## Soluble metabolites in Agave americana leaves at 3 am, measured by GC-MS

Agave americana is a crassulacean acid metabolism (CAM) plant. It opens its stomata at night, fixes CO2 into organic acids that are stored in the vacuole, and releases the CO2 behind closed stomata during the day for photosynthesis. Fully expanded leaves of potted two-year-old plants grown on a 12-hour photoperiod were sampled during the night. Ethanol extracts were trimethylsilylated and analysed by GC-MS, with attention to sugars, organic acids and abundant secondary metabolites.

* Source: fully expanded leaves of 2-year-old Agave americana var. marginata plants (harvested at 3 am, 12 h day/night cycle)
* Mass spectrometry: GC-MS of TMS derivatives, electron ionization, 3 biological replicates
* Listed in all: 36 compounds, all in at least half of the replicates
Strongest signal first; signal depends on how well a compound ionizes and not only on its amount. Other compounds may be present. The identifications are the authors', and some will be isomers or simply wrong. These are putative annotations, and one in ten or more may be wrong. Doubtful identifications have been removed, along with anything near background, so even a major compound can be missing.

1. Sucrose
2. Glucose
3. Malic acid
4. Galactose
5. Citric acid
6. Fructose
7. Fumaric acid
8. Phosphate
9. myo-Inositol
10. Ascorbic acid
11. Raffinose
12. Piscidic acid
13. Phytol
14. alpha-Linolenic acid
15. Quinic acid
16. Palmitic acid
17. Pyroglutamic acid
18. Linoleic acid
19. Aconitic acid
20. Threonic acid
21. 2-Keto-gluconic acid
22. Glycerol
23. Succinic acid
24. Erythronic acid
25. Threonic acid 1,4-lactone
26. Stearic acid
27. Glyceric acid
28. Glutamic acid
29. Nonanoic acid
30. 4-Hydroxyphenylpyruvic acid
31. Galactinol [found in 2 of 3]
32. Glucaric acid
33. Dihydroxyacetone
34. Serine
35. Threonine
36. Hydroquinone

Sucrose, glucose and malic acid dominate the measured signal. Malic acid is the main night-time carbon store in CAM leaves. Piscidic acid, a phenolic acid reported from CAM plants, is also detected.